Metabolites in a pika gut-derived bacterial consortium grown on corn straw (positive-mode LC-MS)

This consortium of gut bacteria from plateau pikas (Ochotona curzoniae) was enriched for its ability to break down polyvinyl chloride. For this sample it was cultured with corn straw as the sole carbon source over three 30-day acclimation cycles. The bacterial pellets were extracted and analysed by reverse-phase LC-MS in positive ion mode.

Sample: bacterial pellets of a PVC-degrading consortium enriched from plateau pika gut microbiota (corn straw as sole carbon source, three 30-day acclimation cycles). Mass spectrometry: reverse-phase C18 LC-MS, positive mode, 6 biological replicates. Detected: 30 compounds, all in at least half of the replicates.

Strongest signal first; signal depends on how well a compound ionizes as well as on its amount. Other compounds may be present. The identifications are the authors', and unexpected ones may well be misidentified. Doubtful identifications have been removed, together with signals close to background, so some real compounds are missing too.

  5'-Methylthioadenosine
  Phenylalanine
  Isoleucine
  Glutamic acid
  Arginine
  Pro-Leu
  Xanthine
  FMN
  Cystathionine
  Citrulline
  Pyridoxal 5'-phosphate
  Phe-Pro
  Pyridoxamine
  GMP
  LPE 16:0
  Cystine
  GABA
  Adenosine
  Glutathione
  Spermidine
  LPG 18:1
  Ala-Ala
  Deoxycytidine
  MG 16:0
  Phenylpyruvic acid
  Deoxyadenosine
  N-Acetylglucosamine
  ADP-ribose
  Glycerol 3-phosphate
  Pyridoxamine 5'-phosphate

5'-Methylthioadenosine, a by-product of polyamine synthesis and S-adenosylmethionine-dependent reactions, is by far the strongest signal. Amino acids such as phenylalanine, isoleucine, glutamic acid and arginine follow, along with B6 vitamers and nucleosides. Pellets from straw cultures may contain some residual plant material.